Fecal metabolites of people with MASLD before spirulina supplementation (HILIC, positive ion mode)

Adults with metabolic dysfunction-associated steatotic liver disease (MASLD) gave stool samples before starting an eight-week spirulina supplement. Polar metabolites were extracted and measured by untargeted hydrophilic-interaction liquid chromatography with mass spectrometry in positive ion mode. Stool chemistry reflects diet, host secretions and metabolism by the gut microbiota.

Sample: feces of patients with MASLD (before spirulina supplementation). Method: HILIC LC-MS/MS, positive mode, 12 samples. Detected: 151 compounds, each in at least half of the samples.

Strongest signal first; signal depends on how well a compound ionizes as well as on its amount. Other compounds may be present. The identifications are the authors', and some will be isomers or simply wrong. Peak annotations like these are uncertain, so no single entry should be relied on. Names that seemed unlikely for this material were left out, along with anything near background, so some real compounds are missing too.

rank	metabolite	seen in
1	Urobilin	12/12
2	2-Piperidone	12/12
3	5-Aminopentanoic acid	12/12
4	Adenosine	12/12
5	Sphingosine	12/12
6	SPB 18:0;O2	12/12
7	7-Methylguanine	12/12
8	Hypoxanthine	12/12
9	LPC 16:0	12/12
10	Creatinine	12/12
11	Pyropheophorbide a	12/12
12	N6,N6,N6-Trimethyllysine	12/12
13	Pro-Leu	12/12
14	Glutamic acid	12/12
15	Ile-Leu	12/12
16	N-Acetylputrescine	12/12
17	12-Ketolithocholic acid	12/12
18	LPC 18:0	12/12
19	Arginine	12/12
20	CAR 16:0	12/12
21	Pheophorbide A	12/12
22	Histamine	12/12
23	Carnitine	12/12
24	CAR 18:1	12/12
25	CAR 18:0	12/12
26	Phenylalanine	12/12
27	Betaine	12/12
28	GABA	12/12
29	LPE 18:1	12/12
30	N1-Acetylspermidine	12/12
31	PC 16:0_18:1	12/12
32	CAR 18:2	12/12
33	LPC 18:1	12/12
34	Creatine	12/12
35	Lysine	12/12
36	Adenine	12/12
37	Alanine	12/12
38	Stachydrine	12/12
39	Cholest-4-en-3-one	12/12
40	Tyramine	12/12
41	CAR 16:1	12/12
42	N-Acetylarginine	12/12
43	Thiamine	12/12
44	Deoxyadenosine	12/12
45	Proline	12/12
46	LPE 18:0	12/12
47	LPC 18:2	12/12
48	Trigonelline	12/12
49	Tyr-Ile	12/12
50	3-Methylhistidine	12/12
51	Protoporphyrin IX	12/12
52	CAR 14:0	12/12
53	Ile-Hyp	12/12
54	LPC 16:1	12/12
55	Met-Val	12/12
56	Ala-Leu	12/12
57	Mesobilirubinogen	12/12
58	Arg-Ala	12/12
59	Lys-Leu	12/12
60	4-Guanidinobutanoic acid	12/12
61	PE 16:0_20:4	12/12
62	Riboflavin	12/12
63	Trp-Leu	12/12
64	Nicotinic acid	12/12
65	Val-Gly	12/12
66	PC 34:2	12/12
67	Arg-Leu	12/12
68	Ile-Thr	12/12
69	Maltose	12/12
70	Leu-Ala	12/12
71	Cytosine	12/12
72	Tryptamine	12/12
73	Threonine	12/12
74	Gly-Leu	12/12
75	Ile-Val	12/12
76	Nicotinamide	12/12
77	3-Hydroxyproline	12/12
78	Ser-Ile	12/12
79	Glutamine	12/12
80	Ala-Glu	12/12
81	3-Methylcrotonylglycine	12/12
82	Pyridoxine	12/12
83	Stercobilin	9/12
84	FA 18:2	12/12
85	Phe-Gly	12/12
86	5'-Methylthioadenosine	12/12
87	CAR 12:0	12/12
88	PC 16:0_20:4	12/12
89	DG 18:2_18:2	12/12
90	Tryptophan	12/12
91	Muramic acid	12/12
92	Ornithine	12/12
93	Phe-Ala	12/12
94	Pro-Glu	12/12
95	Ala-His	12/12
96	Tyr-Ala	12/12
97	Ala-Pro	12/12
98	Guanine	12/12
99	Aspartic acid	12/12
100	Phe-Pro	12/12
101	Ala-Lys	12/12
102	Thr-Arg	12/12
103	Pro-Ala	12/12
104	Guanidoacetic acid	12/12
105	Lys-Pro	12/12
106	PC 16:0_22:6	11/12
107	Pro-Hyp	12/12
108	Thr-His	12/12
109	Tyr-Val	12/12
110	Ala-Phe	12/12
111	1-Methylhistamine	12/12
112	Pro-Gly	12/12
113	4-Hydroxyproline	12/12
114	Taurine	12/12
115	Lys-Gln	12/12
116	Val-Arg	12/12
117	Pro-Ser	12/12
118	PC 18:0_20:4	12/12
119	Lys-Glu	12/12
120	Gly-Glu	12/12
121	Pyridoxamine	12/12
122	Pro-Pro	12/12
123	Gly-Lys	12/12
124	Pro-Phe	12/12
125	PC 16:0_16:1	12/12
126	Imidazoleacetic acid	12/12
127	Met-Arg	12/12
128	5-Hydroxylysine	12/12
129	Lys-Asn	12/12
130	Glycerophosphocholine	12/12
131	Asp-Gly	12/12
132	Lys-Tyr	12/12
133	Arg-Asp	12/12
134	Serine	12/12
135	Arg-Pro	12/12
136	Lys-Asp	12/12
137	Tyr-Pro	12/12
138	CAR 3:0	12/12
139	CAR 10:0	12/12
140	CAR 5:0	11/12
141	Arg-Val	12/12
142	Phosphocholine	12/12
143	CAR 8:0	12/12
144	CAR 6:0	12/12
145	His-Tyr	12/12
146	Trp-Tyr	12/12
147	Biotin	12/12
148	CAR 4:0	11/12
149	Xanthurenic acid	12/12
150	Glycine	12/12
151	Maltotriose	12/12

Near the top is urobilin, which gut bacteria form from bilirubin. Close behind are 2-piperidone and 5-aminopentanoic acid, both products of bacterial lysine breakdown. The chlorophyll degradation products pheophorbide a and pyropheophorbide a are also prominent and most likely come from green foods in the ordinary diet, since these samples predate supplementation.